Title: 2'-Deoxycytidine

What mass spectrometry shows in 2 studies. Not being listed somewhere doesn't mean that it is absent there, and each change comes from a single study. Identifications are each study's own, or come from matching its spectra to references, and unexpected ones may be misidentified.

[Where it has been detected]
- intestinal contents (Mus musculus) [1 study]
- seed (Sorghum bicolor) [1 study]

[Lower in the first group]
- glutinous cultivar GJH1 vs non-glutinous cultivar BTx623, in developing grains of Sorghum bicolor 32 days after flowering: 2.1x (n=3)